## Zeb1 overexpression and fatty acids released by mouse cancer-associated adipocytes

Mouse 3T3-derived adipocytes with Tet-inducible Zeb1 overexpression, or control Tet cells, were co-cultured with EO771 breast cancer cells. The cancer cells were then removed, and the adipocyte medium was collected after two more days in low-glucose medium with 2% serum. Zeb1 is a transcription factor that the study proposes restrains Atgl/Hsl-dependent lipolysis in adipocytes, so fatty acids in the medium serve as a readout of lipid release. Fatty acids were measured as methyl esters by targeted GC-MS.

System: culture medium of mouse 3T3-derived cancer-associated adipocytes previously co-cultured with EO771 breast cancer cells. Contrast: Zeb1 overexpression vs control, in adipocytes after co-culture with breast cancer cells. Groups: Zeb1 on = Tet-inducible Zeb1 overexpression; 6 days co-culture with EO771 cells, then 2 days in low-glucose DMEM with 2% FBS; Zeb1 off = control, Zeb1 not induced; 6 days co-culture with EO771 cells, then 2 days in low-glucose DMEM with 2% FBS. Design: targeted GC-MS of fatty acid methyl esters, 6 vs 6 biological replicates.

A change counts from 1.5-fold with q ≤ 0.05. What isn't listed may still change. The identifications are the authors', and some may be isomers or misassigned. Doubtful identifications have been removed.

Of 34 compounds tested, none was higher and 24 lower in “Zeb1 on” than in “Zeb1 off”.

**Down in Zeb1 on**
name,factor,same_direction_in,q
Methyl linolenate,4-fold,6/6,3e-15
Methyl octanoate,3.3-fold,6/6,9e-15
Methyl linoleate,3.2-fold,6/6,9e-15
"Methyl 11Z,14Z-eicosadienoate",2.6-fold,6/6,3e-12
Methyl tridecanoate,2.5-fold,6/6,1e-13
Methyl docosahexaenoate,2.4-fold,6/6,1e-13
Methyl pentadecanoate,2.4-fold,6/6,1e-13
Methyl palmitoleate,2.4-fold,6/6,6e-11
Methyl gamma-linolenate,2.3-fold,6/6,6e-10
Methyl docosapentaenoate,2.3-fold,6/6,1e-13
Methyl myristate,2.3-fold,6/6,1e-13
Methyl 10Z-heptadecenoate,2.3-fold,6/6,1e-13
Methyl arachidonate,2.2-fold,6/6,6e-12
Methyl docosatetraenoate,2.2-fold,6/6,4e-10
Methyl eicosapentaenoate,2.2-fold,6/6,5e-07
Methyl oleate,2.1-fold,6/6,4e-13
Methyl heptadecanoate,2.1-fold,6/6,4e-13
Methyl dodecanoate,1.8-fold,6/6,6e-12
Methyl palmitate,1.7-fold,6/6,7e-12
Methyl nervonate,1.7-fold,6/6,2e-06
Methyl arachidate,1.6-fold,6/6,5e-11
Methyl stearate,1.6-fold,6/6,5e-11
Methyl behenate,1.5-fold,6/6,2e-07
Methyl 11Z-eicosenoate,1.5-fold,6/6,3e-06

Fatty acids of every class fall when Zeb1 is induced: saturated, monounsaturated (including palmitoleate) and polyunsaturated (linolenate, linoleate, arachidonate, DHA). The drop ranges from 1.5x to 4.0x, largest for linolenate and linoleate. A broad decrease of this kind fits a general reduction in fatty acid release rather than a change in one pathway. The medium contained 2% serum, which adds a background of fatty acids to both groups.